== Metabolites detected in etiolated soybean hypocotyls, mock-inoculated or infected with Rhizoctonia solani (direct infusion Orbitrap MS, negative ion mode) ==

Week-old etiolated soybean seedlings of a susceptible cultivar had their hypocotyls sandwiched between agar strips carrying the soil-borne fungus Rhizoctonia solani (anastomosis group 4) or clean agar strips. Tissue from the lesion edges, or the matching region of control seedlings, was collected 24 and 48 hours later. Metabolites were extracted in methanol and ethyl acetate, infused directly into an Orbitrap mass spectrometer without chromatography, and named by accurate mass against a soybean-specific metabolite library. This list pools the names found across all of these samples.

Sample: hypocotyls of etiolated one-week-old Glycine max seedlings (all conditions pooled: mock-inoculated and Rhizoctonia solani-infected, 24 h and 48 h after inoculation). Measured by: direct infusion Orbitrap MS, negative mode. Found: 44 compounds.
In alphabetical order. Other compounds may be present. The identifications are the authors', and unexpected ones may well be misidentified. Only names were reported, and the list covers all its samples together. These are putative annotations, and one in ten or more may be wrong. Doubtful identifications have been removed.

1-Aminocyclopropanecarboxylic acid
12-OPDA
2-Isopropylmalic acid
2-Oxoglutaric acid
3-Dehydroquinic acid
3-Dehydroshikimic acid
3-Methyl-2-oxobutanoic acid
3-Phosphoglyceric acid
4-Hydroxybenzoic acid
6''-O-Malonylglycitin
6-Phosphogluconic acid
Adenosine
Allantoic acid
Allantoin
alpha-Linolenic acid
Ascorbic acid
Aspartic acid
Coumestrol
Cytidine
Daidzin
Gluconic acid
Glutamic acid
Glyceric acid
Glycerol 3-phosphate
Guanosine
Kievitone
Myristic acid
Nicotinamide
Palmitic acid
Pantothenic acid
Phosphate
Phosphocholine
Phosphoenolpyruvic acid
Proline
Pyruvic acid
Quinic acid
Shikimic acid
Succinic acid
Threonine
Tryptophan
Tyrosine
UMP
Uridine
Valine

The list includes several soybean isoflavonoids: the glycosides daidzin and 6''-O-malonylglycitin, the coumestan coumestrol and the phytoalexin kievitone. Also present are the ureides allantoin and allantoic acid, and intermediates of the shikimate pathway, including 3-dehydroquinic, 3-dehydroshikimic and shikimic acids. Identification rests mainly on accurate mass without chromatographic separation, so isomers cannot be told apart, and infected samples may also contain fungal material.